Metabolites of mouse colon tissue (untargeted LC-MS, negative ion mode)

Colon tissue was taken from untreated male C57BL/6J mice that had received sham irradiation and daily saline gavage, serving as the healthy reference in a study of radiation injury to the gut. Metabolites were extracted in aqueous methanol and profiled by untargeted reverse-phase LC-MS in negative ion mode, which favours acidic compounds such as bile acids, fatty acids, organic acids and nucleotides.

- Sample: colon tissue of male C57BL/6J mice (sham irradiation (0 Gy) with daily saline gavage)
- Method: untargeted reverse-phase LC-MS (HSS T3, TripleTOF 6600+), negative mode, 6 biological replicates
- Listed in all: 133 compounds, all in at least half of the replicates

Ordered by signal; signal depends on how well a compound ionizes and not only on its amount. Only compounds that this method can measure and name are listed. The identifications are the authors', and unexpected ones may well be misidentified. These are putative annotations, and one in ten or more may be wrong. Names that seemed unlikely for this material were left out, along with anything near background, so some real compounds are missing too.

- Taurocholic acid
- FA 18:1
- LPE 16:0
- Taurine
- FA 20:4
- FAD
- 12-HETE
- ADP
- Prostaglandin E2
- Citric acid
- LPC 18:2
- Prostaglandin F2alpha
- Pantothenic acid
- Xanthosine
- Glu-Leu
- Palmitic acid
- Isocitric acid
- Glutamic acid
- Lactic acid
- Pyroglutamic acid
- FA 20:3
- alpha-Muricholic acid
- Tauroursodeoxycholic acid
- Myristoleic acid
- Uridine
- LPI 18:0
- Mannose 6-phosphate
- Lauric acid
- Aspartic acid
- LPC 16:0
- AMP
- Adrenic acid
- LPS 22:6
- Glu-Tyr
- FMN
- 12,13-DiHOME
- Linoleic acid
- Valine
- Malic acid
- 7-Ketodeoxycholic acid
- N-Lactoyl-phenylalanine
- Xylulose 5-phosphate
- FA 16:1
- Azelaic acid
- Isoleucine
- Hyodeoxycholic acid
- N-Acetylneuraminic acid
- Tyr-Thr
- 3-Hydroxybutyric acid
- Ornithine
- Arginine
- Myristic acid
- 2-Aminobutyric acid
- PE 18:0_18:2
- p-Cresol sulfate
- Methionine
- Serine
- Threonine
- Taurochenodeoxycholic acid
- Indoxyl sulfate
- CMP
- Orotic acid
- Glucose
- Pentadecanoic acid
- Cystine
- Benzoic acid
- Ile-Phe
- Glyceric acid
- Glu-Asp
- Thymine
- Pseudouridine
- N-Acetylmethionine
- Glycine
- N-Acetylleucine
- UDP-N-acetylgalactosamine
- Asn-Phe
- Suberic acid
- Sebacic acid
- S-Adenosylhomocysteine
- 2-Hydroxyisocaproic acid
- Glycerophosphoric acid
- Trp-Ser
- UDP-galactose
- Propionic acid
- N-Acetylalanine
- Thymidine
- Trp-Asp
- dTMP
- N-Acetylphenylalanine
- Tetradecanedioic acid
- 3-Hydroxy-3-methylglutaric acid
- Indolelactic acid
- N-Acetylvaline
- Hydroxyphenyllactic acid
- Deoxyuridine
- N-Acetylthreonine
- 2-Oxoglutaric acid
- Sedoheptulose 7-phosphate
- Adenine
- Pyruvic acid
- Tyr-Pro
- Ala-Glu
- cAMP
- N-Acetylglutamic acid
- Succinic acid
- Gly-Leu
- N-Acetyltryptophan
- gamma-Glu-Gln
- Pimelic acid
- Glycerophosphoethanolamine
- Hypoxanthine
- Phenylacetylglycine
- Leu-Gly
- Hippuric acid
- Phenyllactic acid
- Ala-Tyr
- Tyr-Gly
- Glutaric acid
- N6-Acetyllysine
- 4-Hydroxybenzoic acid
- Cys-Gly
- Trp-Pro
- Isobutyrylglycine
- Gln-Tyr
- Genistein
- Gln-Leu
- Hydrocinnamic acid
- Phenylpropionylglycine
- Daidzein 4'-O-glucuronide
- 4-Hydroxyphenylacetic acid
- Ala-Phe
- Xanthurenic acid
- Biopterin

Taurocholic acid leads the list, joined by taurine, other taurine-conjugated bile acids and alpha-muricholic acid, a bile acid made by mice, which reflects bile flowing through the gut; colon samples can also carry some luminal content. Arachidonic acid appears with its eicosanoid products prostaglandin E2, prostaglandin F2alpha and 12-HETE. Genistein and a daidzein glucuronide are soy isoflavones that most likely come from the chow.